Anthocyanins identified in storage roots of purple-fleshed sweet potato (Ipomoea batatas) cultivars

Storage roots of the purple-fleshed sweet potato cultivars All Purple Sweet Potato, Kotobuki and Purple Passion, with orange-fleshed Beauregard also grown, were field-grown for 106 days in upstate New York, cured and stored. The roots were lyophilized and extracted with acidified ethanol, and the extracts were analysed by liquid chromatography with diode-array detection and Orbitrap tandem mass spectrometry. Anthocyanins, the water-soluble red-to-purple flavonoid pigments, were picked out from their signature aglycone fragments and absorbance near 520 nm.

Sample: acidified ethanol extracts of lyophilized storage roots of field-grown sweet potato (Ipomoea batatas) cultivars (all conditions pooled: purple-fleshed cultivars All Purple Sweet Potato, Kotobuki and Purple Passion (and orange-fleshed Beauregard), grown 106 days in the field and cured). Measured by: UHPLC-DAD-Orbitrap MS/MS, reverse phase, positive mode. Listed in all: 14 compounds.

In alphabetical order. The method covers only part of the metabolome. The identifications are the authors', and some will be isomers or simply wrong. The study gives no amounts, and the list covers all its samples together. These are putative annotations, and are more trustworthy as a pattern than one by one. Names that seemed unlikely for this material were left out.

  Cyanidin 3-caffeoyl sophoroside-5-glucoside
  Cyanidin 3-caffeoyl-feruloyl sophoroside-5-glucoside
  Cyanidin 3-caffeoyl-p-hydroxybenzoyl sophoroside-5-glucoside
  Cyanidin 3-dicaffeoyl sophoroside-5-glucoside
  Cyanidin 3-feruloyl sophoroside-5-glucoside
  Cyanidin 3-O-sophoroside-5-O-glucoside
  Cyanidin 3-p-hydroxybenzoyl sophoroside-5-glucoside
  Peonidin 3-caffeoyl-feruloyl sophoroside-5-glucoside
  Peonidin 3-caffeoyl-p-hydroxybenzoyl sophoroside-5-glucoside
  Peonidin 3-caffeoylsophoroside-5-glucoside
  Peonidin 3-dicaffeoyl sophoroside-5-glucoside
  Peonidin 3-feruloyl sophoroside-5-glucoside
  Peonidin 3-p-hydroxybenzoyl sophoroside-5-glucoside
  Peonidin 3-sophoroside-5-glucoside

This is a curated anthocyanin list, not a survey of all root metabolites. Every entry is a cyanidin or peonidin 3-sophoroside-5-glucoside, and most carry one or two acyl groups (caffeoyl, feruloyl or p-hydroxybenzoyl) on the sophorose. The parent cyanidin and peonidin 3-sophoroside-5-glucosides listed here are unacylated; acylation is thought to make these pigments more stable to heat and pH.